## Colonic content phospholipids in female C57BL/6J mice with acute Toxoplasma gondii infection versus uninfected controls

Female C57BL/6J mice received ME49 Toxoplasma gondii brain cysts or buffer by gavage. Colonic contents were sampled ten days later, in the acute phase, when oral infection causes intestinal inflammation in this mouse strain. Lipids were compared by untargeted reversed-phase LC-MS.

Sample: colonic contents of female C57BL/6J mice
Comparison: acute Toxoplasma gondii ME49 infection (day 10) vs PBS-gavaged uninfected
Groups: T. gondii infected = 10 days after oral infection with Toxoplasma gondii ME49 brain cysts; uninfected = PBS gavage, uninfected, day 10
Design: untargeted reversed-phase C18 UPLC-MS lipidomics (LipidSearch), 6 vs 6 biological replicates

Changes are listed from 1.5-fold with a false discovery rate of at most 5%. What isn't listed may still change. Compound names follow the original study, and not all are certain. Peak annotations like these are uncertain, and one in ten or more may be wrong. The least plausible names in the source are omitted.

Of 28 compounds tested, 8 were higher and 1 lower in “T. gondii infected” than in “uninfected”.

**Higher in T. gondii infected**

| metabolite | factor | same direction in |
| --- | --- | --- |
| PI 18:0_20:3 | 5.1-fold | 6/6 |
| PS 18:0_22:6 | 4.3-fold | 6/6 |
| PE 16:0_22:6 | 3.5-fold | 6/6 |
| PE 18:0_22:6 | 3.2-fold | 6/6 |
| PI 18:0_18:2 | 3.1-fold | 6/6 |
| PE 16:0_20:4 | 2.3-fold | 6/6 |
| PE 18:1_20:4 | 2.1-fold | 5/6 |
| PI 18:0_20:4 | 1.9-fold | 6/6 |

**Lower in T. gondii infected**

| compound | factor | same direction in |
| --- | --- | --- |
| LPG 16:0 | 4.1-fold | 6/6 |

The lipids higher after infection are PI, PS and PE species, most carrying polyunsaturated 20:3, 20:4 or 22:6 chains, which are typical of host cell membranes. More shed epithelium or inflammatory exudate in the lumen could explain this pattern. LPG 16:0 is lower after infection.